# PE 20:4/P-18:1

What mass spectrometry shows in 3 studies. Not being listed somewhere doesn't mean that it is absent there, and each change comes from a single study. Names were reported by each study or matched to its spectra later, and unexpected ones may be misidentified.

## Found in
blood plasma (Homo sapiens)  1 study
blood plasma (Homo sapiens with Trypanosoma brucei)  1 study
uterine fluid (Homo sapiens)  1 study
in vitro-differentiated adipocytes (Homo sapiens)  1 study